## Metabolites in untreated wild-type human Ramos Burkitt lymphoma cells [1-232 of 465]

Ramos is a human Burkitt lymphoma line of B cells that carry a surface IgM B-cell antigen receptor. Wild-type cells were cultured overnight in standard medium, washed and snap-frozen. Their polar metabolites and lipids were then profiled by untargeted liquid chromatography–tandem mass spectrometry.

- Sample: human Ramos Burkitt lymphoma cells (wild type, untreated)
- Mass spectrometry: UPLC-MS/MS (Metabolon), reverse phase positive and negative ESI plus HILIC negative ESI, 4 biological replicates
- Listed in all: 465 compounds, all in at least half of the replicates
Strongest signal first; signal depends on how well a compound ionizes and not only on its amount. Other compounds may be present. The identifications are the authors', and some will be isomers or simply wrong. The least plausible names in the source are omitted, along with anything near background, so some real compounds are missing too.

Metabolite	Seen in
Glutamic acid	4/4
Phosphocholine	4/4
Proline	4/4
Lactic acid	4/4
PC 16:0_18:1	4/4
Alanine	4/4
Phosphate	4/4
PC 18:1_18:1	4/4
Glutathione	4/4
Malic acid	4/4
PC 18:0_18:1	4/4
Arginine	4/4
Isoleucine	4/4
Palmitoleic acid	4/4
Choline	4/4
PC 16:0_16:1	4/4
AMP	4/4
Nicotinamide	4/4
SM 18:1;O2/24:1 or SM 18:2;O2/24:0	4/4
Leucine	4/4
2-Hydroxyglutaric acid	4/4
Glutamine	4/4
Erythronic acid	4/4
Citric acid	4/4
Docosahexaenoic acid	4/4
PE 18:0_18:1	4/4
FA 20:1	4/4
MG 16:0	4/4
FA 22:5	4/4
PC 16:0_16:0	4/4
trans-4-Hydroxyproline	4/4
MG 18:1	4/4
Phenylalanine	4/4
PE 18:0_20:4	4/4
Taurine	4/4
Asparagine	4/4
Cystathionine	4/4
PC 16:0_20:4	4/4
Creatine	4/4
SM 34:1;O2	4/4
Orotic acid	4/4
PS 18:0_18:1	4/4
PC 16:0_18:0	4/4
PE 16:0_18:1	4/4
PC 14:0_16:0	4/4
Uridine	4/4
UMP	4/4
Hexose diphosphate	4/4
FA 20:3	4/4
Pantothenic acid	4/4
PC 16:0_20:3	4/4
Tyrosine	4/4
PC 18:1_18:2	4/4
Serine	4/4
Pyroglutamic acid	4/4
Gulonic acid	4/4
FA 20:2	4/4
PC 18:0_20:4	4/4
FA 22:4	4/4
Hypotaurine	4/4
PC 16:0_22:6	4/4
PE P-16:0/20:4	4/4
Methionine	4/4
beta-Citrylglutamic acid	4/4
Threonine	4/4
SM 18:1;O2/24:0	4/4
PC P-16:0/18:1	4/4
Valine	4/4
PE 18:1_20:4	4/4
PE P-16:0/18:1	4/4
PC P-16:0/16:0	4/4
PC 18:1_22:6	4/4
Aspartic acid	4/4
EPA	4/4
PE 18:0_22:6	4/4
Glycine	4/4
UDP-N-acetylglucosamine or UDP-N-acetylgalactosamine	4/4
Carbamoylaspartic acid	4/4
Lysine	4/4
Guanine	4/4
myo-Inositol	4/4
SM 18:0;O2/16:0	4/4
Fumaric acid	4/4
Orotidine	4/4
Dihydroxyacetone phosphate	4/4
SM 18:1;O2/22:0	4/4
PE P-18:0/20:4	4/4
Tryptophan	4/4
Cholesterol	4/4
Cytidine	4/4
Hypoxanthine	4/4
LPC 16:0	4/4
PS 16:0_18:1	4/4
CAR 2:0	4/4
Mead acid	4/4
Glycerophosphocholine	4/4
CAR 4:0	4/4
LPC 18:1	4/4
GMP	4/4
FA 22:1	4/4
3-Hydroxy-3-methylglutaric acid	4/4
MG 16:1	4/4
Spermidine	4/4
N-Acetylmethionine	4/4
Ribonic acid	4/4
FA 22:3	4/4
PE 16:0_20:4	4/4
Betaine	4/4
Creatinine	4/4
Succinic acid	4/4
PE 18:1_22:6	4/4
N-Acetylserine	4/4
PC 18:0_22:6	4/4
IMP	4/4
PE P-18:0/18:1	4/4
Aconitic acid	4/4
LPE 18:0	4/4
Cysteine	4/4
CMP	4/4
PE 18:1_18:2	4/4
UDP-glucose	4/4
SM 42:3;O2	4/4
ADMA or SDMA	4/4
SM 38:1;O2	4/4
Carnitine	4/4
PS 18:1_18:1	4/4
Glycerophosphoinositol	4/4
Ornithine	4/4
Sulfate	4/4
PE 16:0_22:6	4/4
SM 18:1;O2/14:0 or SM 16:1;O2/16:0	4/4
SM 18:2;O2/16:0 or SM 18:1;O2/16:1	4/4
Dihydroorotic acid	4/4
Glucose	4/4
Inosine	4/4
Glutathione disulfide	4/4
PI 18:0_20:4	4/4
PC 18:2_18:2	4/4
Uracil	4/4
PC P-16:0/20:4	4/4
LPC 18:0	4/4
Glycerophosphoglycerol	4/4
MG 18:2	4/4
SM 18:1;O2/18:0	4/4
SM 18:1;O2/22:1 or SM 18:2;O2/22:0 or SM 16:1;O2/24:1	4/4
SM 41:2;O2	4/4
SM 33:1;O2	4/4
N-Acetylalanine	4/4
Threonic acid	4/4
Glucose 6-phosphate	4/4
MG 20:3	4/4
MG 14:0	4/4
Mannitol or Sorbitol	4/4
N-Acetylthreonine	4/4
2-Oxoglutaric acid	4/4
SM 18:1;O2/23:0	4/4
Histidine	4/4
MG 22:6	4/4
Deoxycarnitine	4/4
FA 22:2	4/4
Citrulline	4/4
LPE 18:1	4/4
MG 20:4	4/4
Methyl phosphate	4/4
Thiamine	4/4
LPI 18:1	4/4
SM 36:0;O2	4/4
LPI 20:4	4/4
Cer 18:0;O2/16:0	4/4
Fructose	4/4
Cer 18:2;O2/24:1	4/4
LPE P-16:0	4/4
Cys-Gly	4/4
PI 18:0_18:1	4/4
Glycerophosphoethanolamine	4/4
Adenylosuccinic acid	4/4
5'-Methylthioadenosine	4/4
SM 35:1;O2	4/4
PC P-16:0/18:2	4/4
HexCer 18:1;O2/16:0	4/4
Glyceric acid	4/4
N-Acetyltaurine	4/4
PE 16:0_18:0	4/4
Xanthine	4/4
2-Methylcitric acid or Homocitric acid	4/4
PI 18:1_18:1	4/4
PE 16:0_16:0	4/4
PI 16:0_18:1	4/4
CAR 3:0	4/4
Putrescine	4/4
FA 24:6	3/4
SM 38:0;O2	4/4
N-Oleoyl taurine	4/4
PG 16:0_18:1	4/4
LPG 18:1	4/4
PC 18:0_18:0	4/4
SM 18:0;O2/22:0	4/4
CDP-choline	4/4
1-Methylhistidine	4/4
LPE 16:0	4/4
2-Oxoglutaramic acid	4/4
LPC P-16:0	4/4
Argininosuccinic acid	4/4
2-Hydroxystearic acid	4/4
LPE P-18:0	4/4
5-Aminopentanoic acid	4/4
UDP-galactose	4/4
Cer 18:1;O2/18:0	4/4
N-Acetylputrescine	4/4
Pro-Gly	4/4
S-Adenosylmethionine	4/4
SM 18:0;O2/14:0	4/4
LPC 16:1	4/4
dTMP	4/4
N-Acetylglutamic acid	4/4
Homocysteine	4/4
Pyroglutamine	4/4
Sedoheptulose 7-phosphate	4/4
Pseudouridine	4/4
LPG 16:0	4/4
SM 18:1;O2/18:1 or SM 18:2;O2/18:0	4/4
Thioproline	4/4
4-Guanidinobutanoic acid	4/4
Cer 18:1;O2/16:0	4/4
Pyruvic acid	4/4
Adenosine	4/4
ADP	4/4
4-Hydroxyphenyllactic acid	4/4
gamma-Glu-Cys	4/4
N6,N6,N6-Trimethyllysine	4/4
Coenzyme A	4/4
Methionine sulfoxide	4/4

Glutamate, phosphocholine and proline lead the list, followed by lactate, the membrane lipid PC 16:0_18:1 and alanine. Glutathione and the pyrimidine-synthesis intermediate orotate are also prominent.